**Glucosinolates in wild-type Arabidopsis thaliana seedlings after 24 h of 200 mM NaCl**

Ten-day-old Col-0 seedlings grown on sucrose-containing MS agar were moved to half-strength MS agar without sucrose, with or without 200 mM NaCl, and whole seedlings were harvested 24 h later. Glucosinolates are sulfur-containing defence compounds. In Arabidopsis most of them are aliphatic forms made from chain-elongated methionine, with indolic forms made from tryptophan.

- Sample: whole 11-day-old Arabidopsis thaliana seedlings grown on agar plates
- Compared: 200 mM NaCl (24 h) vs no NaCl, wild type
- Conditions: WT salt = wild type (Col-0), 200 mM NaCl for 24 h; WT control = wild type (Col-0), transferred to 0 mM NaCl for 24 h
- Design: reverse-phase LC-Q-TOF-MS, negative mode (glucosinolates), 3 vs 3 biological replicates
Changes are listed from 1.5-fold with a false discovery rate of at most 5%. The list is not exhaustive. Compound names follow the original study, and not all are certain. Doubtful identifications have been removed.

Of 12 compounds compared, none was higher and 2 lower in “WT salt” than in “WT control”.

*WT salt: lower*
Glucoberteroin: 2.2×, 3/3 agree; 7-Methylthioheptyl glucosinolate: 1.6×, 3/3 agree.

Both compounds that fell under salt are methylthioalkyl glucosinolates, with five- and seven-carbon side chains. Both come from the methionine-derived aliphatic pathway.